Title: Gadolinium exposure and metabolites of Euglena gracilis, positive-ion LC-MS

Euglena gracilis, a photosynthetic freshwater flagellate, was grown for 8 days either in normal medium or in medium containing 80 µmol/L gadolinium (Gd3+). Gadolinium is a rare earth element that is entering waters from human use, and at this dose it slows the alga's growth and damages its chloroplasts. Equal fresh weights of cells were quenched in liquid nitrogen, extracted and profiled by reverse-phase LC-MS in positive ion mode.

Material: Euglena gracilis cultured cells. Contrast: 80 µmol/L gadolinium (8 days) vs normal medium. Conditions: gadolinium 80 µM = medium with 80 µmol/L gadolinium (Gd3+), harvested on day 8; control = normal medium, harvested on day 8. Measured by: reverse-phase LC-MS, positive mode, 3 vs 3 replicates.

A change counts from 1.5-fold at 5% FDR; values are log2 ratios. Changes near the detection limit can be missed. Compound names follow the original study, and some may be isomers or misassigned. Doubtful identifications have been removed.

Of 46 compounds tested, 14 were higher and 1 lower in “gadolinium 80 µM” than in “control”.

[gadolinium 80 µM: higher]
- LPC 20:3  +3.0
- LPC 20:2  +3.0
- LPC 18:3  +2.9
- CAR 3:0  +2.6
- Pyropheophorbide a  +2.4
- CAR 14:0  +2.0
- Acetyl-CoA  +1.7
- DGDG 16:0_18:3  +1.3
- LPC 14:0  +1.1
- LPC 20:4  +1.1
- CMP  +0.9
- FAD  +0.8
- Valine  +0.8
- Riboflavin  +0.7

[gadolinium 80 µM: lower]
- Arginine  -4.8

The largest rises are in lysophosphatidylcholines, led by species with 20:3, 20:2 and 18:3 chains, which points to phospholipid breakdown in membranes. Pyropheophorbide a, a chlorophyll catabolite, also rises, while arginine falls sharply. Treated cultures grew more slowly, so growth stage may differ between the two groups at harvest.